Liver metabolites of vehicle-treated C57BL/6 mice at postnatal day 56 compared with day 21

Liver was compared between control mice at postnatal day 56 and at day 21. The younger animals were at weaning age and had been raised mainly on milk, with a daily oral sweetened-water vehicle. The older animals had eaten a plant-based chow and drunk plain water since weaning. The comparison therefore combines liver maturation with the switch from milk to a chow diet.

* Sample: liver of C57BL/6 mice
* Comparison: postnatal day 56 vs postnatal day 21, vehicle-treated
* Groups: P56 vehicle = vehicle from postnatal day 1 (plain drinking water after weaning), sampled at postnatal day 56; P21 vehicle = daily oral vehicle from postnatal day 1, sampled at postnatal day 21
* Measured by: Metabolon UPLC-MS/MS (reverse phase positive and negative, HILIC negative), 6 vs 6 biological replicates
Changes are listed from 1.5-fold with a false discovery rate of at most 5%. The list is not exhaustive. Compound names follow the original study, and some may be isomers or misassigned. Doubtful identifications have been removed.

Of 906 compounds tested, 91 were higher and 109 lower in “P56 vehicle” than in “P21 vehicle”.

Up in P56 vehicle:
* Hercynine (tentative) — 6.6×, 6/6 agree, q=8e-06
* Retinol — 5.8×, 6/6 agree, q=0.0002
* Ergothioneine — 5.3×, 6/6 agree, q=3e-06
* Adenylosuccinic acid — 4.8×, 6/6 agree, q=0.008
* Folic acid — 4.7×, 6/6 agree, q=0.0003
* 1-Methylnicotinamide — 4.6×, 6/6 agree, q=0.0007
* Glucosamine 6-phosphate — 4.6×, 6/6 agree, q=0.0002
* gamma-Glu-Thr — 4.6×, 6/6 agree, q=0.0001
* IMP — 4.5×, 6/6 agree, q=0.008
* Retinal — 4.4×, 6/6 agree, q=0.0003
* Capryloylglycine — 4.2×, 6/6 agree, q=8e-06
* PC 18:1_20:3 (tentative) — 3.6×, 6/6 agree, q=0.006
* Glucose 6-phosphate — 3.6×, 6/6 agree, q=0.001
* N2,N5-Diacetylornithine — 3.5×, 6/6 agree, q=0.006
* MG 16:1 (tentative) — 3.5×, 6/6 agree, q=0.01
* Enterolactone sulfate — 3.5×, 6/6 agree, q=0.005
* N1-Methyl-4-pyridone-3-carboxamide — 3.3×, 6/6 agree, q=0.001
* Fructose 6-phosphate — 3.2×, 6/6 agree, q=0.0005
* DG 18:1_18:1 (tentative) — 3.2×, 6/6 agree, q=0.01
* gamma-Glu-Gly — 3.1×, 6/6 agree, q=0.01
* MG 18:1 — 3.1×, 6/6 agree, q=0.02
* Hexanoylglycine — 3.1×, 6/6 agree, q=4e-05
* Genistein sulfate (tentative) — 3×, 6/6 agree, q=0.009
* 4-Hydroxyphenyllactic acid — 2.9×, 6/6 agree, q=7e-05
* gamma-Glu-Val — 2.9×, 6/6 agree, q=0.001
* 3-Hydroxyoctanoylglycine — 2.8×, 6/6 agree, q=0.02
* S-Methylmethionine — 2.6×, 6/6 agree, q=0.0005
* N-Acetyl-2-aminoadipic acid — 2.5×, 6/6 agree, q=0.005
* 3-Hydroxypyridine sulfate — 2.5×, 6/6 agree, q=0.01
* N-Acetylpyrraline — 2.5×, 5/6 agree, q=0.03
* Murideoxycholic acid — 2.5×, 6/6 agree, q=0.0009
* Hyodeoxycholic acid — 2.4×, 6/6 agree, q=0.0009
* Hexanoyltaurine — 2.4×, 6/6 agree, q=0.009
* Campesterol — 2.3×, 6/6 agree, q=0.0002
* N1-Methyl-2-pyridone-5-carboxamide — 2.3×, 6/6 agree, q=0.007
* UDP-glucose — 2.3×, 6/6 agree, q=0.002
* N-Acetylarginine — 2.3×, 6/6 agree, q=0.006
* trans-2-Hexenoylglycine — 2.2×, 6/6 agree, q=0.01
* Ribose 1-phosphate — 2.2×, 6/6 agree, q=0.0002
* Sedoheptulose 7-phosphate — 2.2×, 6/6 agree, q=4e-05
* PC 18:0_18:1 — 2.2×, 6/6 agree, q=3e-05
* alpha-CMBHC glucuronide — 2.2×, 5/5 agree, q=0.01
* Xanthopterin — 2.1×, 6/6 agree, q=0.009
* 3,4-Dihydroxybutyric acid — 2.1×, 6/6 agree, q=0.0004
* Fructose — 2.1×, 6/6 agree, q=7e-05
* Heptanoylglycine — 2.1×, 6/6 agree, q=0.008
* gamma-Glu-Glu — 2×, 6/6 agree, q=0.0003
* Butyrylglycine — 2×, 6/6 agree, q=0.002
* 16-Hydroxyhexadecanoic acid — 2×, 6/6 agree, q=0.0003
* LPC 20:1 (tentative) — 2×, 6/6 agree, q=0.002
* PI 18:0_20:3 (tentative) — 2×, 6/6 agree, q=0.0007
* Ursodeoxycholic acid — 2×, 6/6 agree, q=0.03
* CAR 16:1 (tentative) — 2×, 6/6 agree, q=0.008
* UDP-N-acetylglucosamine or UDP-N-acetylgalactosamine — 1.9×, 6/6 agree, q=0.001
* PC 18:1_18:2 (tentative) — 1.9×, 6/6 agree, q=0.001
* LPE 20:1 (tentative) — 1.9×, 6/6 agree, q=0.01
* PI 18:1_20:4 (tentative) — 1.9×, 6/6 agree, q=0.003
* CAR 3:0;DC — 1.9×, 6/6 agree, q=0.001
* Isocaproylglycine — 1.9×, 6/6 agree, q=0.01
* gamma-Glu-Tyr — 1.9×, 6/6 agree, q=0.02
* gamma-Glu-Cys — 1.8×, 6/6 agree, q=0.008
* 2-Oxoarginine (tentative) — 1.8×, 6/6 agree, q=0.02
* 3-(3-Hydroxyphenyl)propionic acid sulfate — 1.8×, 6/6 agree, q=0.04
* CAR 9:0 — 1.8×, 6/6 agree, q=0.007
* N-Acetylhistidine — 1.8×, 6/6 agree, q=0.0004
* N-Acetylhomocitrulline — 1.8×, 6/6 agree, q=0.05
* gamma-Glu-Ile (tentative) — 1.8×, 6/6 agree, q=0.01
* N-Oleoyl serine — 1.7×, 5/6 agree, q=0.05
* DG 34:3 (tentative) — 1.7×, 6/6 agree, q=0.05
* Inosine — 1.7×, 6/6 agree, q=0.0001
* Mannose — 1.7×, 6/6 agree, q=0.002
* PI 18:0_22:6 (tentative) — 1.7×, 6/6 agree, q=0.01
* LPC 18:1 (tentative) — 1.7×, 6/6 agree, q=0.002
* PC 18:0_20:3 (tentative) — 1.7×, 6/6 agree, q=0.0005
* beta-Hydroxyisovalerylglycine — 1.7×, 6/6 agree, q=0.02
* Octadecenedioic acid — 1.7×, 5/6 agree, q=0.02
* CDP — 1.7×, 6/6 agree, q=0.02
* PE 16:0_16:1 (tentative) — 1.6×, 6/6 agree, q=0.02
* 2-Butenoylglycine — 1.6×, 6/6 agree, q=0.01
* gamma-Glu-Leu — 1.6×, 6/6 agree, q=0.009
* 3-Ureidopropionic acid — 1.6×, 6/6 agree, q=0.01
* N-Acetyl-3-methylhistidine (tentative) — 1.6×, 6/6 agree, q=0.04
* 5-Hydroxyindoleacetic acid — 1.6×, 6/6 agree, q=0.007
* PC 38:2 (tentative) — 1.6×, 6/6 agree, q=0.002
* UMP — 1.6×, 6/6 agree, q=0.006
* CAR 20:3 (tentative) — 1.6×, 6/6 agree, q=0.007
* 3-Hydroxyisovalerylcarnitine — 1.6×, 6/6 agree, q=0.005
* PE 18:1_20:4 (tentative) — 1.5×, 6/6 agree, q=0.001
* Pterin — 1.5×, 6/6 agree, q=0.001
* PC 17:0_18:1 (tentative) — 1.5×, 6/6 agree, q=0.0005
* LPC 16:1 (tentative) — 1.5×, 5/6 agree, q=0.02

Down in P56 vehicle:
* Cholest-4-en-3-one — 9.8×, 5/5 agree, q=4e-08
* SM 18:2;O2/24:2 (tentative) — 6.9×, 4/4 agree, q=0.0003
* 3-Methylglutarylcarnitine — 5.1×, 6/6 agree, q=0.0005
* gamma-Tocopherol or beta-Tocopherol — 4.1×, 6/6 agree, q=8e-06
* PC 14:0_16:0 — 3.9×, 6/6 agree, q=8e-06
* Cer 32:1;O2 (tentative) — 3.6×, 6/6 agree, q=4e-05
* Lauric acid — 3.5×, 6/6 agree, q=4e-05
* LPC 14:0 — 3.4×, 6/6 agree, q=0.0001
* SM 40:3;O2 (tentative) — 3.4×, 6/6 agree, q=4e-05
* 2-Aminooctanoic acid — 3.4×, 6/6 agree, q=0.0005
* LPC 14:0 (tentative) — 3.3×, 6/6 agree, q=0.0007
* SM 18:1;O2/14:0 or SM 16:1;O2/16:0 (tentative) — 3.1×, 6/6 agree, q=0.0003
* CAR 8:0;DC — 2.9×, 6/6 agree, q=0.005
* Nicotinic acid riboside — 2.8×, 6/6 agree, q=0.002
* PC 14:0_20:4 (tentative) — 2.8×, 6/6 agree, q=0.0005
* 2,4-Dihydroxybutanoic acid — 2.8×, 6/6 agree, q=0.0004
* DG 18:2_18:3 (tentative) — 2.8×, 6/6 agree, q=0.005
* Guanidoacetic acid — 2.7×, 6/6 agree, q=0.0002
* SM 18:2;O2/23:1 (tentative) — 2.7×, 6/6 agree, q=0.0002
* Deoxyguanosine — 2.6×, 6/6 agree, q=0.004
* Cer 18:0;O2/18:0 (tentative) — 2.6×, 5/5 agree, q=0.02
* Galactonic acid — 2.6×, 6/6 agree, q=8e-06
* Allantoic acid — 2.5×, 6/6 agree, q=0.02
* Putrescine — 2.5×, 6/6 agree, q=0.003
* Quinolinic acid — 2.5×, 6/6 agree, q=0.003
* Deoxyuridine — 2.4×, 6/6 agree, q=0.002
* Pro-Hyp — 2.4×, 6/6 agree, q=0.0002
* CAR 12:0 — 2.3×, 6/6 agree, q=0.004
* FA 16:3 — 2.3×, 4/4 agree, q=0.02
* 3-Hydroxydodecanoic acid — 2.3×, 6/6 agree, q=0.0003
* DG 16:1_20:4 (tentative) — 2.3×, 6/6 agree, q=0.009
* HexCer 18:1;O2/18:0 — 2.3×, 6/6 agree, q=0.01
* FA 14:2 (tentative) — 2.3×, 6/6 agree, q=0.005
* Betonicine — 2.3×, 6/6 agree, q=0.0007
* PE 16:0_18:0 (tentative) — 2.3×, 5/5 agree, q=0.005
* S-Adenosylmethionine — 2.3×, 6/6 agree, q=0.0009
* N2,N2-Dimethylguanosine — 2.2×, 6/6 agree, q=0.0004
* CAR 20:2 (tentative) — 2.2×, 6/6 agree, q=0.01
* Carnosine — 2.2×, 6/6 agree, q=0.0006
* Cer 42:3;O2 (tentative) — 2.1×, 6/6 agree, q=0.0002
* Xanthurenic acid — 2.1×, 6/6 agree, q=0.02
* Cer 18:0;O2/16:0 — 2.1×, 6/6 agree, q=0.0003
* SM 38:2;O2 (tentative) — 2.1×, 6/6 agree, q=0.02
* Pro-Gly — 2×, 6/6 agree, q=0.0003
* LPC P-18:1 (tentative) — 2×, 6/6 agree, q=0.0003
* Pro-Ala — 2×, 6/6 agree, q=0.0006
* N-Methylproline — 2×, 6/6 agree, q=0.002
* SM 18:0;O2/16:0 (tentative) — 2×, 6/6 agree, q=6e-05
* DG 18:2_22:6 (tentative) — 2×, 6/6 agree, q=0.0009
* PC 18:2_18:3 (tentative) — 2×, 6/6 agree, q=0.009
* Cer 35:1;O2 (tentative) — 2×, 6/6 agree, q=0.008
* dAMP — 2×, 6/6 agree, q=0.009
* Sphinganine — 2×, 6/6 agree, q=0.002
* 2-Methylguanosine — 2×, 6/6 agree, q=0.003
* Argininic acid (tentative) — 2×, 6/6 agree, q=0.005
* SM 37:1;O2 (tentative) — 1.9×, 6/6 agree, q=0.0009
* PC 15:0_22:6 (tentative) — 1.9×, 6/6 agree, q=0.0007
* 1-Methylinosine — 1.9×, 5/5 agree, q=0.03
* DG 18:2_20:4 (tentative) — 1.9×, 6/6 agree, q=0.001
* Cer 18:1;O2/16:0;OH — 1.8×, 6/6 agree, q=0.01
* Stearidonic acid — 1.8×, 6/6 agree, q=0.05
* Cer 18:1;O2/18:0 (tentative) — 1.8×, 6/6 agree, q=0.02
* SM 42:3;O2 (tentative) — 1.8×, 6/6 agree, q=0.002
* Thymine — 1.8×, 6/6 agree, q=0.002
* LPC 15:0 (tentative) — 1.8×, 6/6 agree, q=0.002
* Glycerophosphoethanolamine — 1.8×, 5/6 agree, q=0.03
* Deoxyinosine — 1.8×, 6/6 agree, q=0.002
* Guanine — 1.8×, 6/6 agree, q=0.0002
* CAR 6:0;DC — 1.8×, 6/6 agree, q=0.05
* Trigonelline — 1.7×, 6/6 agree, q=0.005
* Orotidine — 1.7×, 6/6 agree, q=0.0006
* PE P-18:0/22:5 (tentative) — 1.7×, 6/6 agree, q=0.0007
* 19,20-DiHDPA — 1.7×, 6/6 agree, q=0.02
* N-Acetylputrescine — 1.7×, 6/6 agree, q=0.01
* CAR 15:0 (tentative) — 1.7×, 6/6 agree, q=0.04
* DG 18:2_18:2 (tentative) — 1.7×, 6/6 agree, q=0.01
* Spermidine — 1.7×, 6/6 agree, q=0.002
* Tiglylcarnitine — 1.7×, 6/6 agree, q=0.03
* dGMP — 1.7×, 5/5 agree, q=0.01
* LPC 18:3 (tentative) — 1.7×, 6/6 agree, q=0.01
* Dihydrouridine — 1.7×, 6/6 agree, q=0.004
* PE 16:0_16:0 (tentative) — 1.6×, 6/6 agree, q=0.03
* Adenosine 2'-phosphate — 1.6×, 6/6 agree, q=0.006
* Cholesterol sulfate — 1.6×, 6/6 agree, q=0.01
* Glycerophosphocholine — 1.6×, 5/6 agree, q=0.04
* 3-Methylglutaric acid or 2-Methylglutaric acid — 1.6×, 6/6 agree, q=0.01
* Guanylyl-(3'-5')-uridine — 1.6×, 6/6 agree, q=0.04
* 5'-Methylthioadenosine — 1.6×, 6/6 agree, q=0.003
* Gluconic acid — 1.6×, 6/6 agree, q=0.007
* N6-Carbamoylthreonyladenosine — 1.6×, 6/6 agree, q=0.01
* SM 36:0;O2 (tentative) — 1.6×, 6/6 agree, q=0.05
* 5-Hydroxylysine — 1.6×, 6/6 agree, q=0.004
* PC O-16:0/18:2 (tentative) — 1.5×, 6/6 agree, q=0.008
* 5-Methyluridine — 1.5×, 6/6 agree, q=0.008
* Betaine — 1.5×, 6/6 agree, q=0.001
* 1-Methyladenosine — 1.5×, 6/6 agree, q=0.007
* 3-Hydroxymyristic acid — 1.5×, 6/6 agree, q=0.01
* HexCer 18:1;O2/16:0 — 1.5×, 6/6 agree, q=0.03
* 3-Aminoisobutyric acid — 1.5×, 5/6 agree, q=0.02
* Cer 18:1;O2/16:0 — 1.5×, 6/6 agree, q=0.006
* Anandamide — 1.5×, 6/6 agree, q=0.04
* dCMP — 1.5×, 6/6 agree, q=0.01
* Methionine sulfoxide — 1.5×, 6/6 agree, q=0.001
* Stachydrine — 1.5×, 6/6 agree, q=0.0004
* 1-Methyl-5-imidazolelactic acid — 1.5×, 6/6 agree, q=0.01
* Deoxycytidine — 1.5×, 6/6 agree, q=0.03
* PE P-16:0/20:4 (tentative) — 1.5×, 6/6 agree, q=0.005
* Sphingadienine — 1.5×, 6/6 agree, q=0.001
* LPE P-16:0 (tentative) — 1.5×, 6/6 agree, q=0.01

Compounds that come from chow or from gut microbes acting on it rise at day 56. These include ergothioneine and its precursor hercynine, and sulfated isoflavone and lignan products such as genistein sulfate and enterolactone sulfate. Medium-chain lipids typical of milk fat, such as lauric acid, PC 14:0_16:0 and LPC 14:0, are higher at day 21. The day-21 group is mostly male (4 of 6) while the day-56 group is mostly female (4 of 6), so sex partly overlaps with age.